Title: Lipids and other hydrophobic metabolites detected in human plasma from gastric cancer patients and non-cancer controls by reverse-phase LC-MS (positive mode)

Plasma taken from fasting people with gastric cancer and from non-cancer controls, before gastroscopy or surgery, was extracted with methanol and profiled by untargeted liquid chromatography-mass spectrometry. This list comes from a reverse-phase C18 method in positive ionization mode that retains hydrophobic compounds. Such compounds include phospholipids, sphingolipids, long-chain acylcarnitines, sterols and fat-soluble vitamins.

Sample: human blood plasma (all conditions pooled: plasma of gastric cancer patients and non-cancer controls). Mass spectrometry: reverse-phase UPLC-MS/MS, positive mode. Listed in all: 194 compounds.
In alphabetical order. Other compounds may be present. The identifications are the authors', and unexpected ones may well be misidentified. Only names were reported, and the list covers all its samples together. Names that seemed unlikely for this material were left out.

  alpha-Tocopherol
  Anandamide
  Arachidonoylcholine
  beta-Cryptoxanthin
  beta-Sitosterol
  Bilirubin
  Bilirubin (tentative)
  Biliverdin
  Campesterol
  CAR 10:0
  CAR 10:0;OH
  CAR 10:1
  CAR 11:1
  CAR 12:0
  CAR 12:1
  CAR 14:0
  CAR 14:1 (tentative)
  CAR 16:0
  CAR 16:1 (tentative)
  CAR 17:0 (tentative)
  CAR 18:0
  CAR 18:0;DC (tentative)
  CAR 18:1
  CAR 18:1;DC (tentative)
  CAR 18:1;OH
  CAR 18:2 (tentative)
  CAR 18:3 (tentative)
  CAR 20:0 (tentative)
  CAR 20:1 (tentative)
  CAR 20:2 (tentative)
  CAR 20:3 (tentative)
  CAR 20:4
  CAR 22:0 (tentative)
  CAR 22:1 (tentative)
  CAR 22:4 (tentative)
  CAR 22:5 (tentative)
  CAR 22:6 (tentative)
  CAR 24:0 (tentative)
  CAR 24:1 (tentative)
  CAR 26:0 (tentative)
  CAR 26:1 (tentative)
  CAR 8:0
  CAR 9:0
  Carbamazepine
  Carboxyibuprofen
  Carotene diol
  Cer 18:0;O2/16:0
  Cer 18:0;O2/18:0 (tentative)
  Cer 18:1;O2/16:0
  Cer 18:1;O2/18:0 (tentative)
  Cer 18:2;O2/16:0 (tentative)
  Cer 18:2;O2/18:0 (tentative)
  Cer 18:2;O2/22:0 (tentative)
  Cer 32:1;O2 (tentative)
  Cer 38:1;O2 (tentative)
  Cer 40:2;O2 (tentative)
  Cer 42:3;O2 (tentative)
  Cholest-4-en-3-one
  Cholesterol
  cis-3,4-Methyleneheptanoylcarnitine
  delta-Tocopherol
  DG 16:0_18:2 (tentative)
  DG 18:1_18:2
  DG 18:1_20:4 (tentative)
  DG 18:2_18:2 (tentative)
  DG 18:2_18:3 (tentative)
  DG 18:2_20:4 (tentative)
  DG 18:2_22:6 (tentative)
  DG 34:3 (tentative)
  Docosahexaenoylcholine
  gamma-Tocopherol or beta-Tocopherol
  Gliclazide
  Glycodeoxycholic acid
  Heme
  HexCer 18:1;O2/16:0
  HexCer 18:1;O2/18:0
  HexCer 18:1;O2/23:1 or HexCer 17:1;O2/24:1 (tentative)
  HexCer 18:1;O2/24:1;OH (tentative)
  HexCer 18:2;O2/22:0 (tentative)
  LacCer 18:1;O2/16:0
  LacCer 18:1;O2/24:1 (tentative)
  Linoleamide
  Linoleoylcholine (tentative)
  LPC 16:0
  LPC 16:1 (tentative)
  LPC 18:0
  LPC 18:1
  LPC 18:2
  LPC 18:3 (tentative)
  LPC 20:4 (tentative)
  LPC 24:0
  LPC P-16:0 (tentative)
  LPE 16:0
  LPE 18:0
  LPE 18:1
  LPE 18:2 (tentative)
  LPE 20:4 (tentative)
  LPE P-16:0 (tentative)
  LPE P-18:0 (tentative)
  LPE P-18:1 (tentative)
  Oleamide
  Oleoylcholine
  Ondansetron
  Palmitamide
  Palmitoleamide (tentative)
  Palmitoylcholine
  PC 14:0_16:0
  PC 14:0_20:4 (tentative)
  PC 16:0_16:0
  PC 16:0_16:1 (tentative)
  PC 16:0_18:0
  PC 16:0_18:1
  PC 16:0_18:2
  PC 16:0_20:3 (tentative)
  PC 16:0_20:4
  PC 16:0_22:6
  PC 16:1_18:2 (tentative)
  PC 16:1_18:3 (tentative)
  PC 18:0_18:1
  PC 18:0_18:2 (tentative)
  PC 18:0_20:4
  PC 18:0_22:6
  PC 18:1_18:2 (tentative)
  PC 18:1_22:6 (tentative)
  PC 18:2_18:2
  PC 18:2_18:3 (tentative)
  PC 18:2_20:4 (tentative)
  PC P-16:0/16:0 (tentative)
  PC P-16:0/16:1 (tentative)
  PC P-16:0/18:1 (tentative)
  PC P-16:0/18:2 (tentative)
  PC P-16:0/20:4 (tentative)
  PE 16:0_18:1
  PE 16:0_18:2
  PE 16:0_20:4 (tentative)
  PE 16:0_22:6 (tentative)
  PE 18:0_18:1
  PE 18:0_18:2 (tentative)
  PE 18:0_20:4
  PE 18:0_22:6 (tentative)
  PE 18:1_20:4 (tentative)
  PE 18:1_22:6 (tentative)
  PE 18:2_18:2 (tentative)
  PE 18:2_20:4 (tentative)
  PE P-16:0/18:1 (tentative)
  PE P-16:0/18:2 (tentative)
  PE P-16:0/20:4 (tentative)
  PE P-18:0/18:1
  PE P-18:0/18:2 (tentative)
  PE P-18:0/20:4 (tentative)
  PI 18:0_18:1 (tentative)
  Piperine
  PS 18:0_18:1
  PS 18:0_20:4
  Retinal
  Retinol
  SM 18:0;O2/14:0 (tentative)
  SM 18:0;O2/16:0 (tentative)
  SM 18:0;O2/22:0 (tentative)
  SM 18:1;O2/14:0 or SM 16:1;O2/16:0 (tentative)
  SM 18:1;O2/16:0;O (tentative)
  SM 18:1;O2/18:0
  SM 18:1;O2/18:1 or SM 18:2;O2/18:0
  SM 18:1;O2/22:0 (tentative)
  SM 18:1;O2/22:1 or SM 18:2;O2/22:0 or SM 16:1;O2/24:1 (tentative)
  SM 18:1;O2/23:0 (tentative)
  SM 18:1;O2/24:0
  SM 18:1;O2/24:1 or SM 18:2;O2/24:0 (tentative)
  SM 18:2;O2/16:0 or SM 18:1;O2/16:1 (tentative)
  SM 18:2;O2/18:1 (tentative)
  SM 18:2;O2/23:1 (tentative)
  SM 18:2;O2/24:2 (tentative)
  SM 31:1;O2 (tentative)
  SM 32:2;O2 (tentative)
  SM 33:1;O2 (tentative)
  SM 33:2;O2 (tentative)
  SM 34:1;O2
  SM 35:1;O2
  SM 36:0;O2 (tentative)
  SM 37:1;O2 (tentative)
  SM 38:0;O2 (tentative)
  SM 38:1;O2 (tentative)
  SM 38:2;O2 (tentative)
  SM 38:3;O2 (tentative)
  SM 39:1;O2 (tentative)
  SM 39:2;O2 (tentative)
  SM 40:3;O2 (tentative)
  SM 41:2;O2 (tentative)
  SM 42:3;O2 (tentative)
  SM 43:1;O2 (tentative)
  Sphinganine
  Sphinganine 1-phosphate
  Sphingosine
  Urobilin

Phosphatidylcholines, sphingomyelins, lysophospholipids, ceramides and long-chain acylcarnitines make up most of the list, as expected for a plasma lipid fraction. Fat-soluble vitamins and plant sterols (retinol, tocopherols, beta-cryptoxanthin, campesterol, beta-sitosterol) and the heme breakdown products bilirubin, biliverdin and urobilin are also present. Carbamazepine, gliclazide, ondansetron and carboxyibuprofen show that some participants were taking medication; many species are tentative and lipid names often leave chain positions unresolved.